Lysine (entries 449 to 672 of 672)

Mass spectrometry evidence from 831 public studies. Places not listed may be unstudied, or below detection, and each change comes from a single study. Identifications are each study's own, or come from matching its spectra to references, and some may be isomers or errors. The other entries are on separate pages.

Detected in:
• feces (Sus scrofa) [1 study]
• cecal content (Sus scrofa) [1 study]
• cervix (Sus scrofa) [1 study]
• endometrium (Sus scrofa) [1 study]
• colon contents (Sus scrofa) [1 study]
• jejunum (Sus scrofa) [1 study]
• milk (Sus scrofa) [1 study]
• liver (Sus scrofa) [1 study]
• immature Sertoli cells (Sus scrofa) [1 study]
• jejunal contents (Sus scrofa) [1 study]
• cultured cells (Synechococcus sp.) [1 study]
• feces (Taeniopygia guttata) [1 study]
• pupa (Telenomus remus) [1 study]
• cultured cells (Trichosporon asahii) [1 study]
• spike (Triticum aestivum) [1 study]
• grain flour (Triticum aestivum) [1 study]
• anther (Triticum aestivum with Fusarium graminearum) [1 study]
• grain (Triticum aestivum) [1 study]
• leaf (Triticum aestivum with Zymoseptoria tritici) [1 study]
• bloodstream form (Trypanosoma brucei) [1 study]
• bark (Ulmus parvifolia) [1 study]
• seed (Ulmus parvifolia) [1 study]
• mycelium (Verticillium dahliae) [1 study]
• seed (Vicia faba) [1 study]
• cane (Vitis vinifera) [1 study]
• leaf (Vitis vinifera) [1 study]
• cultured cells (Yarrowia lipolytica) [1 study]
• leaf (Zea mays) [1 study]
• compost (microbial community) [1 study]
• hindgut (microbial community with Apis mellifera) [1 study]
• compost (microbial community with Agaricus bisporus) [1 study]
• rhizosphere (microbial community with Nicotiana tabacum) [1 study]
• fermented vegetable (microbial community with Brassica napus with Allium chrysanthum) [1 study]
• hot spring microbial mat (microbial community) [1 study]
• supragingival dental plaque (microbial community with Homo sapiens) [1 study]
• stinky tofu brine (microbial community with Glycine max) [1 study]
• lake water (microbial community) [1 study]
• hindgut (microbial community with Bombus terrestris) [1 study]

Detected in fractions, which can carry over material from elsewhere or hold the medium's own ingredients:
• cultured cells, culture medium (Saccharomyces cerevisiae) [3 studies]
• cultured cells, culture medium (Enterococcus faecalis) [2 studies]
• cultured cells, culture medium (Enterococcus faecium) [2 studies]
• cultured cells, culture medium (Acinetobacter lwoffii) [1 study]
• third-stage larva, culture medium (Anisakis pegreffii) [1 study]
• cell suspension culture, soluble fraction (Arabidopsis thaliana) [1 study]
• leaf surface, surface wash (Arabidopsis thaliana) [1 study]
• cultured cells, culture medium (Aspergillus fumigatus) [1 study]
• cultured cells, extracellular vesicles (Bacillus subtilis) [1 study]
• cultured cells, culture medium (Bacillus subtilis) [1 study]
• cultured cells, culture medium (Bifidobacterium longum) [1 study]
• root apoplastic fluid, culture medium (Brassica rapa with Pseudomonas sp.) [1 study]
• root exudates (Brassica rapa) [1 study]
• duodenum, mucus (Camelus bactrianus) [1 study]
• jejunum, mucus (Camelus bactrianus) [1 study]
• ileum, mucus (Camelus bactrianus) [1 study]
• flower, culture medium (Dendrobium officinale) [1 study]
• culture medium (Enterobacter ludwigii) [1 study]
• culture medium (Escherichia coli) [1 study]
• cell lysate, cell extract (Escherichia coli) [1 study]
• PANC-1 cells, culture medium (Homo sapiens) [1 study]
• Ect1/E6E7 cells, culture medium (Homo sapiens) [1 study]
• Ect1/E6E7 cells, culture medium (Homo sapiens with Acinetobacter lwoffii) [1 study]
• urine, extracellular vesicles (Homo sapiens) [1 study]
• blastocyst, culture medium (Homo sapiens) [1 study]
• adipocytes, culture medium (Homo sapiens) [1 study]
• gastric cancer organoids, culture medium (Homo sapiens) [1 study]
• Caco-2 cells, culture medium (Homo sapiens) [1 study]
• red blood cells, erythrocytes (Homo sapiens) [1 study]
• HepaRG cells, culture medium (Homo sapiens) [1 study]
• hepatocytes, culture medium (Homo sapiens) [1 study]
• leaf, apoplast (Hordeum vulgare) [1 study]
• leaf, apoplast (Hordeum vulgare with Xanthomonas translucens) [1 study]
• cultured cells, culture medium (Klebsiella aerogenes) [1 study]
• cultured cells, culture medium (Lacticaseibacillus rhamnosus) [1 study]
• cultured cells, culture medium (Lactiplantibacillus plantarum) [1 study]
• leaf surface, surface exudates (Lactuca sativa with Escherichia coli) [1 study]
• cultured cells, culture medium (Limosilactobacillus fermentum) [1 study]
• bone marrow, blood plasma (Macaca mulatta with Plasmodium knowlesi) [1 study]
• cultured cells, culture medium (Morganella morganii) [1 study]
• bone marrow-derived macrophages, culture medium (Mus musculus) [1 study]
• MSIE cells, culture medium (Mus musculus) [1 study]
• mammary epithelial organoids, culture medium (Mus musculus) [1 study]
• mammary gland, culture medium (Mus musculus) [1 study]
• adipocytes differentiated from stromal vascular cells, culture medium (Mus musculus) [1 study]
• root, root exudates (Musa acuminata) [1 study]
• seawater, dissolved metabolites (Porites astreoides) [1 study]
• cultured cells, culture medium (Proteus mirabilis) [1 study]
• cultured cells, culture medium (Providencia stuartii) [1 study]
• hepatocytes, culture medium (Rattus norvegicus) [1 study]
• cultured cells, culture medium (Rhizopus microsporus) [1 study]
• cultured cells, culture medium (Saccharomyces cerevisiae with Weissella confusa) [1 study]
• seawater, dissolved metabolites (Siderastrea siderea) [1 study]
• cultured cells, culture medium (Staphylococcus aureus) [1 study]
• cultured cells, culture medium (Staphylococcus epidermidis) [1 study]
• cultured cells, culture medium (Staphylococcus saprophyticus) [1 study]
• cultured cells, culture medium (Streptomyces sp. HU2014) [1 study]
• cultured cells, culture medium (Trypanosoma congolense) [1 study]
• culture medium (Trypanosoma congolense) [1 study]
• cultured cells, culture medium (Weissella confusa) [1 study]
• seawater, dissolved fraction (microbial community) [1 study]
• cultured cells, culture medium (microbial community) [1 study]
• gut microbiome culture, culture medium (microbial community) [1 study]
• biological soil crust, soil water (microbial community) [1 study]
• coral reef seawater, dissolved organic matter (microbial community) [1 study]

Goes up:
• 50 g whey protein vs water drink, 120 min after drinking — blood plasma of overweight women with prediabetes — 4.4x (n=23)
• 10 µM niclosamide vs DMSO vehicle, both SARS-CoV-2-infected (24 h) — human Calu-3 lung adenocarcinoma cells — 1.7x (n=4)
• salinity 60 PSU vs 35 PSU (27 h osmotic stress vs control) — cells of the diatom Skeletonema costatum RCC75 from batch cultures — 3.8x (n=4)
• saline-alkali stress (pH 8.5, 0.5% NaCl) vs normal medium — colonies of Bacillus siamensis BT-9-1 grown on YM agar — 1.7x (n=3)
• 48 h vs 24 h after inoculation (after glucose depletion), ATG1-complemented strain — Candida albicans cells grown in YPD batch culture — 7.9x (n=3)
• 72 h vs 24 h after inoculation (after glucose depletion), ATG1-complemented strain — Candida albicans cells grown in YPD batch culture — 9.8x (n=3)
• nitrogen stress vs nutrient replete — cultured cells of the haptophyte Prymnesium (Chrysochromulina) polylepis CCMP1757 — 2.8x (n=3)
• human serum vs RPMI medium — Staphylococcus aureus strain BPH2760 cells — 3.2x (n=6)
• human serum vs RPMI medium — Staphylococcus aureus strain BPH2819 cells — 5.4x (n=6)
• human serum vs RPMI medium — Staphylococcus aureus strain BPH2900 cells — 6.5x (n=6)
• human serum vs RPMI medium — Staphylococcus aureus strain BPH2947 cells — 6.3x (n=6)
• human serum vs RPMI medium — Staphylococcus aureus strain BPH2986 cells — 4x (n=6)
• pooled human serum vs RPMI medium (2 h) — cells of the clinical Escherichia coli isolate MS14386 — 2.9x (n=6)
• pooled human serum vs RPMI medium (2 h) — cells of the clinical Escherichia coli isolate MS14387 — 6.3x (n=5)
• pooled human serum vs RPMI 1640 medium — cells of Streptococcus pyogenes strain HKU419 (M1T1) — 6.6x (n=6)
• pooled human serum vs RPMI 1640 medium — cells of Streptococcus pyogenes strain 5448 (M1T1) — 5.2x (n=6)
• pooled human serum vs RPMI 1640 medium — cells of Streptococcus pyogenes strain SP444 (M4) — 6.2x (n=6)
• pooled human serum vs RPMI 1640 medium — cells of Streptococcus pyogenes strain PS006 (M28) — 6.8x (n=6)
• pooled human serum vs RPMI 1640 medium — cells of Streptococcus pyogenes strain PS003 (M77) — 5.3x (n=6)
• during vs before H2 production phase, Stm6Glc4 — Chlamydomonas reinhardtii cells from photobioreactor cultures — 32x (n=3)
• fumarate vs glucose as carbon source — Escherichia coli K-12 cells grown in shake flasks — 2x (n=3)
• stationary phase (1 d) vs exponential phase, on glucose — Escherichia coli K-12 cells grown in shake flasks — 20x (n=3)
• stationary phase (3 d) vs exponential phase, on glucose — Escherichia coli K-12 cells grown in shake flasks — 27x (n=3)
• 30 min nitrogen starvation vs before starvation — wild-type Schizosaccharomyces pombe 972 h- cells grown in EMM2 medium — 1.6x (n=3)
• saturating light vs low light, both cobalamin replete — cultures of the diatom Thalassiosira pseudonana CCMP1335 — 5.1x (n=3)
• cobalamin limitation vs cobalamin replete, both at saturating light — cells of the diatom Navicula (Fistulifera) pelliculosa CCMP 543 filtered from exponential-phase cultures — 1.8x (n=3)
• growth rate 0.2/h vs 0.1/h, both nitrogen-limited — Saccharomyces cerevisiae FY1679 cells from chemostat cultures — 2.4x (n=3)
• definitive endoderm vs pluripotent stem cells, wild type — definitive endoderm cells differentiated from human pluripotent stem cells vs human pluripotent stem cells — 1.8x (n=8)
• 50 vs 30 days after pollination — embryos of developing Juglans mandshurica fruit — 3.4x (n=3)
• cefoperazone in drinking water vs clean water — feces of mice — 2.2x (n=5)
• DSS-induced colitis vs untreated control — feces of adult C57BL/6J mice — 4.4x (n=8)
• inflammatory bowel disease vs healthy controls — human feces — 2x (n=43)
• 280 vs 0 kg N/ha applied nitrogen, ADAS Rosemaund 2015 — groats of field-grown oat (Avena sativa) cultivars Balado, Gerald, Mascani and Tardis — 1.6x (n=12)
• grown at Gatersleben vs grown at Hohenheim (same 40 varieties) — flour milled from grain of 40 old and modern Triticum aestivum winter wheat varieties — 1.7x (n=40)
• doxycycline-induced SLC7A3 overexpression vs uninduced — human HEK293 Jump-In T-REx cells with doxycycline-inducible SLC7A3 — 2.8x (n=6, technical repeats)
• colonized with full BeeCom vs microbiota-deprived — hindguts of gnotobiotic Apis mellifera carnica worker bees — 2.2x (n=10)
• loquat honey vs loquat nectar — mature loquat (Eriobotrya japonica) honey made by honey bees vs floral nectar of loquat (Eriobotrya japonica) — 2.4x (n=3)
• glucose deprivation (14 h) vs high glucose — human HSC-3 oral squamous cell carcinoma cells — 1.5x (n=5)
• ino80 mutant vs wild type, 12 h after Botrytis cinerea inoculation — leaves of 5-6-week-old Arabidopsis thaliana plants — 1.7x (n=6)
• PEG-6000 osmotic stress (48 h) vs before treatment — leaves of Zea mays B73 seedlings — 1.6x (n=3)
• virulent Psm ES4326 vs mock infiltration (48 h), local leaves — infiltrated local rosette leaves of 4-5-week-old Arabidopsis thaliana Col-0 plants — 3.9x (n=6)
• Zymoseptoria tritici inoculated vs mock-inoculated, 3 days after inoculation — third leaves of Triticum aestivum cv. Alixan plants — 2.7x (n=9)
• modified 30% cellulose fiber diet vs regular diet — liver of young male C57BL/6J mice — 3.2x (n=5)
• 30% inulin fiber diet vs regular diet — liver of young male C57BL/6J mice — 1.8x (n=5)
• intermittent fasting vs control — liver tissue of mice with MAFLD-associated hepatocellular carcinoma — 1.8x (n=5)
• yogurt (fermented) vs non-fermented milk — lyophilized dairy products made from cow's milk — 3.6x (n=5)
• 42 vs 28 days after flowering, cultivar Nongken 58 — developing grains of field-grown Oryza sativa — 1.5x (n=4)
• gradual NaCl stress up to 150 mM vs control — shoots of Lotus japonicus MG-20 plants — 7.8x (n=6)
• 6 days of water withholding vs well watered, BRL3 overexpressor — shoots of 4-week-old soil-grown Arabidopsis thaliana plants — 1.8x (n=5)
• 75 mM NaCl from germination vs no salt — shoots of 28-day-old soil-grown Lotus japonicus Gifu plants — 3.8x (n=6)
• 50 mM NaCl from germination vs no salt — shoots of 28-day-old soil-grown Lotus japonicus Gifu plants — 1.7x (n=7)
• 75 mM NaCl from germination vs no salt — shoots of 28-day-old soil-grown Lotus japonicus Gifu plants — 3.7x (n=5)
• salt stress then 3-day recovery vs no salt — shoots of hydroponically grown peanut (Arachis hypogaea cv. Luhua 14) seedlings — 2x (n=6)
• deoxynivalenol vs water mock at 12 h, cultivar Remus — treated spikelets with rachis from flowering ears of Triticum aestivum — 2.9x (n=5)
• deoxynivalenol vs water mock at 24 h, cultivar Remus — treated spikelets with rachis from flowering ears of Triticum aestivum — 3.9x (n=5)
• deoxynivalenol vs water mock at 48 h, cultivar Remus — treated spikelets with rachis from flowering ears of Triticum aestivum — 4.9x (n=5)
• deoxynivalenol vs water mock at 96 h, cultivar Remus — treated spikelets with rachis from flowering ears of Triticum aestivum — 2.1x (n=5); this study has 19 more such comparisons
• 25 °C vs 13 °C culture for 24 h — excretory-secretory products released into PBS by Anisakis pegreffii third-stage larvae — 47x (n=3)
• 25 °C vs 19 °C culture for 24 h — excretory-secretory products released into PBS by Anisakis pegreffii third-stage larvae — 5.3x (n=3)
• Acetobacter fabarum vs mock inoculation of L. lactis spent whey (24 h) — filter-sterilized spent whey from cow milk fermented by Lactococcus lactis kefir isolates — 1.6x (n=12)
• 1 µM coronatine from day 0 vs untreated, harvested on day 27 — whole plants of Lemna paucicostata (Lemna aequinoctialis) grown in liquid half-strength MS medium — 1.8x (n=4)
• 1 µM coronatine from day 0 vs untreated, harvested on day 32 — whole plants of Lemna paucicostata (Lemna aequinoctialis) grown in liquid half-strength MS medium — 2.2x (n=4)

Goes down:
• cisplatin (10 µM, 24 h) vs control — cisplatin-resistant human A2780/DDP ovarian cancer cells — 1.8x (n=3)
• A. muciniphila and L. johnsonii extracellular vesicles vs none, both with ochratoxin A — blood serum of male C57BL/6 mice — 1.7x (n=6)
• critical vs asymptomatic COVID-19 — serum of adult COVID-19 patients without major comorbidities — 1.6x (n=5)
• alcohol dependence with 24 h withdrawal vs water controls — blood serum of Wistar rats — 1.7x (n=8)
• calorie restriction (fasted overnight) vs ad libitum feeding (not fasted) — blood serum of 87-week-old female C57BL/6J mice — 1.9x (n=8)
• calorie restriction in two meals (fasted overnight) vs ad libitum feeding (not fasted) — blood serum of 87-week-old female C57BL/6J mice — 1.7x (n=8)
• 8 h time-restricted feeding (fasted overnight) vs ad libitum feeding (not fasted) — blood serum of 87-week-old female C57BL/6J mice — 1.5x (n=7)
• L-arginine-producing strain ATCC 21831 vs type strain ATCC 13032 — Corynebacterium glutamicum cells grown in CGXII medium to mid-exponential phase — 2.1x (n=4)
• uric acid (6400 µmol/L, 48 h) vs MRS medium alone — conditioned MRS medium of Lacticaseibacillus rhamnosus M2b cultures — 1.6x (n=6)
• ASN2 deletion vs wild type — Candida glabrata cells cultured in DMEM for 3 h — 1.7x (n=6)
• 15 ppt vs 1 ppt salinity, both with 100 µg/L norfloxacin — cells of the halotolerant microalga Chlorella sp. AMC-2 grown in synthetic aquaculture wastewater with 100 µg/L norfloxacin — 5.7x (n=3)
• atg1Δ vs ATG1-complemented, 72 h after inoculation — Candida albicans cells grown in YPD batch culture — 1.9x (n=3)
• nitrogen stress vs nutrient replete — cultured cells of the coccolithophore Gephyrocapsa oceanica RCC1303 — 1.6x (n=3)
• spxB mutant vs wild type — Streptococcus pneumoniae D39 cells grown in chemically defined medium — 3.4x (n=6)
• spxB lctO double mutant vs wild type — Streptococcus pneumoniae D39 cells grown in chemically defined medium — 2.4x (n=6)
• cobalamin limitation vs cobalamin replete, both under saturating light — cultures of the diatom Thalassiosira pseudonana CCMP1335 — 5.7x (n=3)
• growth rate 0.2/h vs 0.1/h, both sulphate-limited — Saccharomyces cerevisiae FY1679 cells from chemostat cultures — 1.7x (n=3)
• 90 vs 30 days after pollination — embryos of developing Juglans mandshurica fruit — 3.4x (n=3)
• 36-38 h vs 4-6 h after laying, dsGFP control embryos — embryos laid by blood-fed Anopheles gambiae females — 2x (n=3)
• 8 weeks after transfer to LBNL (LBNL chow) vs at UNC (UNC chow) — feces of Collaborative Cross mice — 2.2x (n=48)
• Vogt-Koyanagi-Harada disease vs healthy — feces of adults — 2.2x (n=10)
• 96 h vs 0 h of Lactococcus lactis milk fermentation — cow milk fermented by Lactococcus lactis kefir isolates — 3.3x (n=11)
• ERRα knockout vs wild type — hearts of 15-week-old male FVB mice — 1.7x (n=8)
• BeeCom lacking Lactobacillus vs full BeeCom — hindguts of gnotobiotic Apis mellifera carnica worker bees — 3x (n=8)
• chloroquine (20 µM, 36 h) vs untreated — porcine immature Sertoli cells — 1.7x (n=4)
• dietary Cetobacterium somerae LY-01 vs none, both on a high-fat diet — intestinal contents of largemouth bass (Micropterus salmoides) — 1.6x (n=6)
• unilateral ischemia-reperfusion vs sham surgery (day 10) — kidney of adult male C57BL/6 mice — 2.1x (n=4)
• unilateral ureteral obstruction (14 days) vs sham, Insig1 flox/flox controls — left kidneys of male C57BL/6J mice — 1.8x (n=5)
• unilateral ureteral obstruction (14 days) vs sham, proximal tubule Insig1 knockout — left kidneys of male C57BL/6J mice — 1.6x (n=5)
• 48 h re-watering vs 96 h PEG-6000 osmotic stress — leaves of Zea mays B73 seedlings — 3.2x (n=3)
• esca scorched leaves vs healthy vines — leaves of field-grown Vitis vinifera 'Malvasia Fina' vines — 2.2x (n=6)
• esca scorched vs chlorotic leaves — leaves of field-grown Vitis vinifera 'Malvasia Fina' vines — 2.8x (n=6)
• enolase (los2) mutant vs wild type — mature rosette leaves of 35-day-old Arabidopsis thaliana Col-0 plants grown in short days — 1.8x (n=6)
• rhamnolipid Rh-Est-C12 vs mock spray, both inoculated with Z. tritici, 5 days after treatment — third leaves of Triticum aestivum cv. Alixan plants — 7.7x (n=9)
• muscle-specific Sdhaf4 knockout vs floxed littermate control — left ventricle of 8-week-old C57BL/6J mice — 2.3x (n=7)
• clenbuterol (5 days) vs regular water, both overnight fasted — quadriceps muscle of adult male C57BL/6NTac mice — 1.7x (n=7)
• LPS (100 ng/ml, 24 h) vs untreated — polar metabolite extracts of mouse RAW 264.7 macrophage cells — 1.6x (n=3)
• fourth vs first sampling (60 days later), monocropping — roots of Paeonia lactiflora (white peony) plants — 5.3x (n=3)
• fourth vs first sampling (60 days later), tea intercropping — roots of Paeonia lactiflora (white peony) plants — 2.8x (n=3)
• intensive feeding on total mixed ration vs pasture grazing (60 days) — rumen fluid of Zhongdian yaks — 2x (n=7)
• 45 vs 30 days after anthesis, grain cultivar QiDou No.2 — developing seeds of Vicia faba — 2.1x (n=6)
• 14 vs 10 days after flowering, cultivar 9311 — developing grains of field-grown Oryza sativa — 1.6x (n=4)
• 28 vs 14 days after flowering, cultivar 9311 — developing grains of field-grown Oryza sativa — 3x (n=4)
• 14 vs 10 days after flowering, cultivar Nipponbare — developing grains of field-grown Oryza sativa — 1.7x (n=4)
• 28 vs 14 days after flowering, cultivar Nipponbare — developing grains of field-grown Oryza sativa — 4x (n=4); this study has 3 more such comparisons
• cultivar Hopi Red Dye vs Golden Giant — mature grains of Amaranthus cruentus — 1.7x (n=3)
• gradual NaCl stress up to 150 mM vs control — shoots of Lotus burttii B303 plants — 2.9x (n=6)
• gradual NaCl stress up to 150 mM vs control — shoots of Lotus japonicus Gifu B-129 plants — 3.1x (n=6)
• 30 days vs 0 days of fermentation — Changsha stinky tofu fermentation brine — 4.4x (n=6)
• 45 days vs 0 days of fermentation — Changsha stinky tofu fermentation brine — 3.4x (n=6)
• 60 days vs 0 days of fermentation — Changsha stinky tofu fermentation brine — 12x (n=6)
• Kelch13 depletion vs parental TIR1, both 36 h auxin — Toxoplasma gondii RH tachyzoites grown in human foreskin fibroblasts and harvested at room temperature — 1.7x (n=5)
• 120 d storage at 12 °C vs at harvest — taproots of greenhouse-grown sugarbeet (Beta vulgaris) plants — 2.8x (n=6)
• storage at 12 °C vs 5 °C, both for 120 d — taproots of greenhouse-grown sugarbeet (Beta vulgaris) plants — 1.7x (n=6)
• Giardiavirus-infected vs GLV-free WB trophozoites — Giardia duodenalis trophozoites — 2.8x (n=3)
• late-maturing CE3027 vs early-maturing CE3130, both not grafted — tubers of greenhouse-grown diploid potato lines — 2.2x (n=5)
• CE3027 scion vs CE3130 scion, both on CE3130 rootstock — tubers of greenhouse-grown diploid potato lines — 2x (n=5)

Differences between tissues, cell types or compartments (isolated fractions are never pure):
• colonic vs duodenal contents, control mice — Mus musculus — 3.1x lower (n=6)
• red blood cells vs plasma — Homo sapiens — 1.7x lower (n=3)